## Feruloyl hexose

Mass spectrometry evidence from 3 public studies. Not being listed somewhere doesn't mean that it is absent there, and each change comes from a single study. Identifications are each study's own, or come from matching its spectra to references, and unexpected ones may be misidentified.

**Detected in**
- root (Monochasma savatieri): 1 study
- flower (Piper sarmentosum): 1 study
- fruit (Piper sarmentosum): 1 study
- leaf (Solanum tuberosum with Phytophthora infestans): 1 study

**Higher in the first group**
- P. infestans 96 hpi vs before inoculation, susceptible cultivar Favorita [leaves of potato (Solanum tuberosum) plantlets]: 2.4× (n=6)
- P. infestans 96 hpi vs before inoculation, resistant cultivar Ziyun No.1 [leaves of potato (Solanum tuberosum) plantlets]: 2.8× (n=6)